== Serum metabolites of female Jining Grey goats at 180 versus 120 days of age (negative-ion LC-MS) ==

Blood serum was taken from the jugular vein of female Jining Grey goats kept under the same housing and feeding, and profiled by untargeted reverse-phase LC-MS in negative-ion mode. Goats sampled at 180 days of age are compared with goats sampled at 120 days, a span from around puberty to sexual maturity in this early-maturing breed. Each animal's serum was run twice, so the measurements are technical duplicates of individual goats.

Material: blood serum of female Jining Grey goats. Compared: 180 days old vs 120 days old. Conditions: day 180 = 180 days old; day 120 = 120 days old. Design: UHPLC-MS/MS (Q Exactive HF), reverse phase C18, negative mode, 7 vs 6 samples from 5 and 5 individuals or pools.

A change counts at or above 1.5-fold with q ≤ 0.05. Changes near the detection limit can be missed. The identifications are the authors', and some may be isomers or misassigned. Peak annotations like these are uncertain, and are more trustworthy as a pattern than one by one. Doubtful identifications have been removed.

Of 106 compounds tested, 1 was higher and none lower in “day 180” than in “day 120”.

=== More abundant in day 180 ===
Cortisol: 3.7×, 7/7 agree.

Cortisol, the main glucocorticoid of ruminants, is higher at 180 days than at 120 days. Cortisol in serum responds within minutes to handling and restraint, so part of any difference may reflect stress at sampling rather than developmental stage.